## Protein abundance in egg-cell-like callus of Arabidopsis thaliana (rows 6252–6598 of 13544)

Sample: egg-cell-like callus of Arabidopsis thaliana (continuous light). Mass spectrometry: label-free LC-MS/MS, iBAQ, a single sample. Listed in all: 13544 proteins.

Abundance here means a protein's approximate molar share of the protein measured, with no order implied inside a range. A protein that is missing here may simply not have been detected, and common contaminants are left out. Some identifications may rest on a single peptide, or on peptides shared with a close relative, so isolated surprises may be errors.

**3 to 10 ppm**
  Abscisic-aldehyde oxidase (AAO3)
  ABC transporter B family member 1 (ABCB1)
  ABC transporter G family member 29 (ABCG29)
  ABC transporter I family member 10 (ABCI10)
  Actin-depolymerizing factor 4 (ADF4)
  E3 ubiquitin-protein ligase AIP2 (AIP2)
  ALA-interacting subunit 1 (ALIS1)
  Ammonium transporter 2 (AMT2)
  Anaphase-promoting complex subunit 4 (APC4)
  Aspartyl protease family protein 1 (APF1)
  Aminopeptidase P2 (APP2)
  Apyrase 2 (APY2)
  Auxin response factor 2 (ARF2)
  Actin-related protein 2/3 complex subunit 2A (ARPC2A)
  Two-component response regulator ARR1 (ARR1)
  Alpha-L-arabinofuranosidase 2 (ASD2)
  RNA-binding (RRM/RBD/RNP motifs) family protein (At1g01080)
  Zinc finger CCCH domain-containing protein 1 (At1g01350)
  Nitroreductase family protein (At1g02020)
  R3H domain protein (At1g03250)
  Ypt/Rab-GAP domain of gyp1p superfamily protein (At1g04830)
  Eukaryotic aspartyl protease family protein (At1g05840)
  ATPase family AAA domain-containing protein At1g05910 (At1g05910)
  Calcium-dependent lipid-binding (CaLB domain) family protein (At1g07310)
  Pentatricopeptide repeat-containing protein At1g09900 (At1g09900)
  Organic solute transporter ostalpha protein (DUF300) (At1g11200)
  Endoplasmic reticulum transmembrane protein (At1g11905)
  Restriction endonuclease, type II-like superfamily protein (At1g13810)
  Putative Ser/Thr protein kinase (At1g16270)
  Telomere repeat-binding factor 4 (At1g17520)
  Peptidyl-tRNA hydrolase, chloroplastic (At1g18440)
  F18O14.9 (At1g19370)
  RNA-binding (RRM/RBD/RNP motifs) family protein (At1g20880)
  GYF domain-containing protein (At1g24300)
  Large ribosomal subunit protein bL32m (At1g26740)
  AT1G27990 protein (At1g27990)
  AT1G28760
  Avr9/Cf-9 rapidly elicited protein (At1g32928)
  Erythroid differentiation factor-like protein (At1g35660)
  SNARE associated Golgi protein family (At1g44960)
  Calcium-dependent lipid-binding family protein (At1g48090)
  RanBP2-type domain-containing protein (At1g48570)
  DExH-box ATP-dependent RNA helicase DExH3 (At1g48650)
  Uncharacterized protein At1g53380 (At1g53380)
  NAC020 (At1g54330)
  Sugar transporter ERD6-like 5 (At1g54730)
  Uncharacterized protein At1g55040 (At1g55040)
  non-specific serine/threonine protein kinase (At1g56145)
  AT1G56310
  Probable magnesium transporter NIPA4 (At1g71900)
  Glycosyltransferase (At1g73740)
  UDP-Glycosyltransferase superfamily protein (At1g75420)
  ATP-dependent protease La (LON) domain protein (At1g75460)
  Uncharacterized protein At2g03810 (At2g03810)
  Haloacid dehalogenase-like hydrolase (HAD) superfamily protein (At2g14110)
  Uncharacterized protein At2g18850 (At2g18850)
  Hydroxyproline-rich glycoprotein family protein (At2g18910)
  rRNA methyltransferase 1, mitochondrial (At2g19870)
  ceramide glucosyltransferase (At2g19880)
  At2g19970 (At2g19970)
  Gls protein (DUF810) (At2g20010)
  Cytochrome oxidase complex assembly protein (At2g20390)
  At2g21237 (At2g21237)
  TRAF-like family protein (At2g25320)
  Probable protein phosphatase 2C 22 (At2g25620)
  Zinc finger FYVE domain protein (At2g25730)
  Uncharacterized protein At2g28130 (At2g28130)
  RNA binding (RRM/RBD/RNP motifs) family protein (At2g28540)
  Uncharacterized TPR repeat-containing protein At2g32450 (At2g32450)
  (thale cress) hypothetical protein (At2g33435)
  Uncharacterized protein At2g35330 (At2g35330)
  Expressed protein (At2g36410)
  Peptidase A1 domain-containing protein (At2g36670)
  Putative phospholipase (At2g39420)
  Probable methyltransferase PMT11 (At2g39750)
  Protein YIP (At2g39805)
  AT2G40316
  Uncharacterized conserved protein (UCP030365) (At2g40630)
  (thale cress) hypothetical protein (At2g40800)
  At2g40980 (At2g40980)
  Uncharacterized methyltransferase At2g41040, chloroplastic (At2g41040)
  Expressed protein (At2g42770)
  Mitochondrial substrate carrier family protein (At2g46320)
  FHA domain-containing protein (At3g02400)
  Uncharacterized protein At3g03140 (At3g03140)
  (thale cress) hypothetical protein (At3g05850)
  Uncharacterized protein (At3g07440)
  ATSIK (At3g08760)
  D-alanine-D-alanine ligase family (At3g08840)
  Uncharacterized protein (At3g09860)
  (thale cress) hypothetical protein (At3g10210)
  Methyltransferase small domain-containing protein (At3g13440)
  non-specific serine/threonine protein kinase (At3g17350)
  RNA pseudouridine synthase 4, mitochondrial (At3g19440)
  Zinc finger CCCH domain-containing protein 40 (At3g21810)
  HAPp48,5 protein (At3g23910)
  AT3G24860
  Myb domain protein (At3g27340)
  3-dehydroquinate synthase (At3g28760)
  Uncharacterized protein At3g29185 (At3g29185)
  tRNA (Ile)-lysidine synthase (At3g47850)
  USP domain-containing protein (At3g47910)
  (thale cress) hypothetical protein (At3g47940)
  SURP and G-patch domain-containing protein 1-like protein (At3g52120)
  AT3G56610
  non-specific serine/threonine protein kinase (At3g59110)
  (thale cress) hypothetical protein (At3g61770)
  Uncharacterized protein AT4g01210 (At4g01210)
  Uncharacterized protein At4g01290 (At4g01290)
  AT4G09310
  AT4G14840
  AT4G15820
  AT4G17420
  tRNA (guanosine(18)-2'-O)-methyltransferase TARBP1 (At4g17610)
  Probable inactive dual specificity protein phosphatase-like At4g18593 (At4g18593)
  Glycosyl hydrolase family protein with chitinase insertion domain-containing protein (At4g19820)
  Ribonuclease H2 subunit B (At4g20325)
  AT4G23490 protein (At4g23490)
  (thale cress) hypothetical protein (At4g24590)
  AT4g26130/F20B18_240 (At4g26130)
  TsaA-like domain-containing protein (At4g28020)
  Large ribosomal subunit protein uL22c (At4g28360)
  (thale cress) hypothetical protein (At4g28990)
  Thiamine phosphate phosphatase-like protein (At4g29530)
  AT4G30720
  Probable protein phosphatase 2C 60 (At4g31860)
  Copper ion binding protein (At4g32610)
  Metallo-beta-lactamase family protein (At4g33540)
  Cell wall integrity/stress response component-like protein (At4g39840)
  AT5G04760
  V-SNARE coiled-coil homology domain-containing protein (At5g05570)
  Emb2735 (At5g06240)
  TEX10-like TPR repeats domain-containing protein (At5g06350)
  Zinc finger CCCH domain-containing protein 51 (At5g06420)
  AT5G06810
  HXXXD-type acyl-transferase family protein (At5g07860)
  Transmembrane protein (At5g08440)
  Uncharacterized protein At5g08710 (At5g08710)
  At5g09320 (At5g09315)
  Uncharacterized protein At5g12220 (At5g12220)
  Proline-tRNA ligase (DUF1680) (At5g12950)
  Coiled-coil domain-containing protein SCD2 (At5g13260)
  Surfeit locus protein 2 (SURF2) (At5g14440)
  GDSL esterase/lipase At5g14450 (At5g14450)
  (thale cress) hypothetical protein (At5g18210)
  Zinc finger CCCH domain-containing protein 58 (At5g18550)
  GPI transamidase component family protein / Gaa1-like family protein (At5g19130)
  At5g22020 (At5g22020)
  FAD/NAD(P)-binding oxidoreductase family protein (At5g22140)
  AT5G22530
  3'-5' exonuclease domain-containing protein (At5g24340)
  Pentatricopeptide repeat-containing protein At5g28460 (At5g28460)
  Endoplasmic reticulum transmembrane protein (At5g42570)
  Alpha N-terminal protein methyltransferase 1 (At5g44450)
  AT5G45500
  Protein phosphatase 1 regulatory inhibitor subunit PPP1R8 homolog (At5g47790)
  Mitochondrial thiamine diphosphate carrier 2 (At5g48970)
  Uncharacterized protein At5g49945 (At5g49945)
  polynucleotide adenylyltransferase (At5g53770)
  AT5G53810
  KIB1-4 beta-propeller domain-containing protein (At5g54550)
  DNA-binding bromodomain-containing protein (At5g55040)
  WEB family protein At5g55860 (At5g55860)
  (thale cress) hypothetical protein (At5g56840)
  Elongin-C (At5g59140)
  1-aminocyclopropane-1-carboxylate oxidase homolog 11 (At5g59530)
  AT5G59830
  Uncharacterized protein (At5g60840)
  Stress up-regulated Nod 19 protein (At5g61820)
  Thioredoxin superfamily protein (At5g65840)
  Uncharacterized protein At5g66000 (At5g66000)
  Autophagy-related protein 18f (ATG18F)
  Autophagy-related protein 18g (ATG18G)
  ATG8-interacting protein 2 (ATI2)
  Chaperone protein dnaJ 10 (ATJ10)
  RING-H2 finger protein ATL48 (ATL48)
  ATP synthase gamma chain 2, chloroplastic (ATPC2)
  Histone-lysine N-methyltransferase ATXR4 (ATXR4)
  AUGMIN subunit 3 (AUG3)
  AUGMIN subunit 4 (AUG4)
  Serine/threonine protein phosphatase 2A 55 kDa regulatory subunit B' delta isoform (B'DELTA)
  Beta-1,3-galactosyltransferase 7 (B3GALT7)
  Homeobox protein BEL1 homolog (BEL1)
  Probable glucan endo-1,3-beta-glucosidase BG5 (BG5)
  Beta-galactosidase 1 (BGAL1)
  Probable inactive beta-glucosidase 25 (BGLU25)
  Transcription factor bHLH140 (BHLH140)
  BTB/POZ and MATH domain-containing protein 3 (BPM3)
  BRAP2 RING ZnF UBP domain-containing protein 1 (BRIZ1)
  RNA-binding protein BRN2 (BRN2)
  Beta-D-xylosidase 4 (BXL4)
  Cinnamyl alcohol dehydrogenase 8 (CAD8)
  Probable CCR4-associated factor 1 homolog 6 (CAF1-6)
  Protein C2-DOMAIN ABA-RELATED 9 (CAR9)
  Cytochrome B5-like protein (CB5LP)
  Calcineurin B-like protein 9 (CBL9)
  Carbon catabolite repressor protein 4 homolog 4 (CCR4-4)
  Cell division control protein 48 homolog C (CDC48C)
  Phosphatidate cytidylyltransferase 2 (CDS2)
  Zinc finger CCCH domain-containing protein 16 (CG1)
  Magnesium-chelatase subunit ChlD, chloroplastic (CHLD)
  ISWI chromatin-remodeling complex ATPase CHR17 (CHR17)
  Casein kinase 1-like protein 11 (CKL11)
  Casein kinase 1-like protein 5 (CKL5)
  CLP protease regulatory subunit CLPX3, mitochondrial (CLPX3)
  Calcium-dependent protein kinase 28 (CPK28)
  Calcium-dependent protein kinase 7 (CPK7)
  RNA polymerase II C-terminal domain phosphatase-like 2 (CPL2)
  ATP-dependent Clp protease adapter protein CLPS1, chloroplastic (CPLS1)
  Cysteine-rich repeat secretory protein 38 (CRRSP38)
  Cellulose synthase-like protein D2 (CSLD2)
  Cellulose synthase-like protein E1 (CSLE1)
  Probable serine/threonine-protein kinase CST (CST)
  Cleavage stimulation factor subunit 50 (CSTF50)
  Protein CYSTEINE-RICH TRANSMEMBRANE MODULE 9 (CYSTM9)
  Decapping 5-like protein (DCP5-L)
  Derlin-2.2 (DER2.2)
  Diacylglycerol kinase 1 (DGK1)
  Dof zinc finger protein DOF3.4 (DOF3.4)
  DUF724 domain-containing protein 7 (DUF7)
  EH domain-containing protein 2 (EHD2)
  Eukaryotic translation initiation factor 6-1 (EIF6-1)
  Ethylene-insensitive protein 2 (EIN2)
  Early nodulin-like protein 1 (ENODL1)
  Clathrin interactor EPSIN 3 (EPSIN3)
  FAD-linked sulfhydryl oxidase ERV1 (ERV1)
  Protein EXECUTER 1, chloroplastic (EX1)
  Protein EXORDIUM-like 5 (EXL5)
  Signal recognition particle subunit SRP54, chloroplastic (FFC)
  Protein FORGETTER 1 (FGT1)
  6-phosphofructo-2-kinase/fructose-2,6-bisphosphatase (FKFBP)
  Fasciclin-like arabinogalactan protein 2 (FLA2)
  FLUCTUATING-LIGHT-ACCLIMATION protein 1, chloroplastic (FLAP1)
  Protein FAR1-RELATED SEQUENCE 4 (FRS4)
  Protein FAR1-RELATED SEQUENCE 9 (FRS9)
  Putative fucosyltransferase-like protein (FUT12)
  Ent-kaur-16-ene synthase, chloroplastic (GA2)
  Protein GAMETOPHYTE DEFECTIVE 1 (GAF1)
  Gibberellin-regulated protein 11 (GASA11)
  Mannosyl-oligosaccharide glucosidase GCS1 (GCS1)
  DNA replication complex GINS protein PSF2 (GINS2)
  Guanylate kinase 2 (GK-2)
  Peroxisomal (S)-2-hydroxyacid oxidase GLO3 (GLO3)
  Glutathione S-transferase T3 (GSTT3)
  Glutathione S-transferase U9 (GSTU9)
  Transcription factor GTE1 (GTE1)
  Histone acetyltransferase of the MYST family 1 (HAM1)
  Biotin--protein ligase 1, chloroplastic (HCS1)
  Histone deacetylase 2 (HDA2)
  Probable copper-transporting ATPase HMA5 (HMA5)
  Hydroxyproline O-arabinosyltransferase 3 (HPAT3)
  Probable alkaline/neutral invertase A, chloroplastic (INVH)
  Protein IQ-DOMAIN 32 (IQD32)
  Kinesin-like protein KIN-14M (KIN14M)
  Long chain base biosynthesis protein 2b (LCB2b)
  L-type lectin-domain containing receptor kinase IV.1 (LECRK41)
  L-type lectin-domain containing receptor kinase S.1 (LECRKS1)
  Lysophospholipid acyltransferase LPEAT1 (LPEAT1)
  Transcription factor MAMYB (MAMYB)
  Methyl-CpG-binding domain-containing protein 2 (MBD2)
  Mediator of RNA polymerase II transcription subunit 15a (MED15A)
  Mediator of RNA polymerase II transcription subunit 22b (MED22B)
  Mediator of RNA polymerase II transcription subunit 30 (MED30)
  Mitogen-activated protein kinase kinase kinase 1 (MEKK1)
  Inositol oxygenase 2 (MIOX2)
  Protein MLN51 homolog (MLN51)
  MMS19 nucleotide excision repair protein homolog (MMS19)
  Protein MRG2 (MRG2)
  Peptide methionine sulfoxide reductase B9 (MSRB9)
  Metal tolerance protein C4 (MTPC4)
  NAC domain-containing protein 62 (NAC062)
  Kinetochore protein NDC80 homolog (NDC80)
  Phosphoethanolamine N-methyltransferase 3 (NMT3)
  DNA-directed RNA polymerase III subunit 2 (NRPC2)
  Protein N-terminal glutamine amidohydrolase (NTAQ1)
  Protein OBERON 1 (OBE1)
  Protein ORANGE, chloroplastic (OR)
  Polyadenylate-binding protein 7 (PAB7)
  Probable plastid-lipid-associated protein 13, chloroplastic (PAP13)
  Probable plastid-lipid-associated protein 5, chloroplastic (PAP5)
  Protein PAT1 homolog 2 (PAT1H2)
  Probable serine/threonine-protein kinase PBL19 (PBL19)
  Plant-specific TFIIB-related protein 1 (PBRP1)
  Pentatricopeptide repeat-containing protein At1g20230 (PCMP-H21)
  Pentatricopeptide repeat-containing protein At2g25580 (PCMP-H75)
  Plant cysteine oxidase 4 (PCO4)
  Plasmodesmata-located protein 5 (PDLP5)
  Plasmodesmata-located protein 6 (PDLP6)
  Sister chromatid cohesion protein PDS5 homolog D (PDS5D)
  Protein PHYTOCHROME-DEPENDENT LATE-FLOWERING (PHL)
  Plant intracellular Ras-group-related LRR protein 3 (PIRL3)
  CDP-diacylglycerol--inositol 3-phosphatidyltransferase 1 (PIS1)
  Phosphoinositide phospholipase C 9 (PLC9)
  Probable pectinesterase/pectinesterase inhibitor 41 (PME41)
  Photosynthetic NDH subunit of subcomplex B 2, chloroplastic (PNSB2)
  DNA polymerase I B, chloroplastic/mitochondrial (POLIB)
  PRA1 family protein E (PRA1E)
  PRA1 family protein F2 (PRA1F2)
  U-box domain-containing protein 9 (PUB9)
  Mitochondrial uncoupling protein 3 (PUMP3)
  Abscisic acid receptor PYL5 (PYL5)
  Sulfhydryl oxidase 1 (QSOX1)
  Ras-related protein RABA6a (RABA6A)
  Lysine-specific demethylase REF6 (REF6)
  Protein RETICULATA-RELATED 1, chloroplastic (RER1)
  Putative DEAD-box ATP-dependent RNA helicase 44 (RH44)
  RPM1-interacting protein 4 (RIN4)
  Serine/threonine-protein kinase RIPK (RIPK)
  Receptor-like protein 51 (RLP51)
  Disease resistance RPP13-like protein 4 (RPP13L4)
  Small ribosomal subunit protein eS10z (RPS10A)
  Small ribosomal subunit protein uS2y (RPSaB)
  Scarecrow-like protein 34 (SCL34)
  Serine carboxypeptidase-like 9 (SCPL9)
  Protein SET DOMAIN GROUP 40 (SDG40)
  Small RNA degrading nuclease 1 (SDN1)
  Sialyltransferase-like protein 1 (SIA1)
  F-box protein SKIP5 (SKIP5)
  Kinetochore protein SPC25 homolog (SPC25)
  Probable sucrose-phosphatase 3a (SPP3A)
  SPX domain-containing protein 2 (SPX2)
  SSP5
  Transcription initiation factor TFIID subunit 12b (TAF12B)
  Transcription initiation factor TFIID subunit 14b (TAF14B)
  Transcription factor TGA3 (TGA3)
  Translocase of chloroplast 120, chloroplastic (TOC120)
  Mitochondrial import receptor subunit TOM9-2 (TOM9-2)
  Trehalase (TRE1)
  Splicing factor U2af small subunit B (U2AF35B)
  Ubiquitin-conjugating enzyme E2 5 (UBC5)
  Ubiquitin carboxyl-terminal hydrolase 7 (UBP7)
  UDP-glucose 4-epimerase 5 (UGE5)
  UDP-glycosyltransferase 71C5 (UGT71C5)
  UDP-glycosyltransferase 76E4 (UGT76E4)
  Vesicle-associated membrane protein 722 (VAMP722)
  Zinc finger protein VAR3, chloroplastic (VAR3)
  Transcription factor VOZ2 (VOZ2)
  Vacuolar protein sorting-associated protein 2 homolog 2 (VPS2.2)
  Protein VTE6, chloroplastic (VTE6)
  WPP domain-interacting protein 3 (WIP3)
  WPP domain-containing protein 1 (WPP1)
  WRKY transcription factor 6 (WRKY6)
  Probable WRKY transcription factor 75 (WRKY75)
  Protein WHAT'S THIS FACTOR 9, mitochondrial (WTF9)
  Myosin-15 (XI-I)
  Xylulose 5-phosphate/phosphate translocator, chloroplastic (XPT)
  DNA-repair protein XRCC1 (XRCC1)